4-Allylphenol sulfate

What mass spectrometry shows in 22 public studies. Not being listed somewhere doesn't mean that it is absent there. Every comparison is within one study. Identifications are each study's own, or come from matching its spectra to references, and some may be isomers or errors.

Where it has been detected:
blood plasma (Homo sapiens) [12 studies]
blood serum (Homo sapiens) [6 studies]
urine (Homo sapiens) [3 studies]
blood serum (Mus musculus) [2 studies]
fetal serum (Mus musculus) [1 study]
blood serum (Rattus norvegicus) [1 study]

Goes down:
ultra-processed diet vs unprocessed diet (2 weeks each, crossover) — fasting blood plasma of adults in an inpatient feeding trial — 7.4x (n=20)
transplant recipients at acute GVHD onset vs healthy sibling donors — human EDTA blood plasma from adults in HLA-identical sibling stem cell transplant pairs — 1.6x (n=26)
ultra-processed diet vs unprocessed diet (2 weeks each, crossover) — urine (spot and 24-h) of adults in an inpatient feeding trial — 5x (n=20)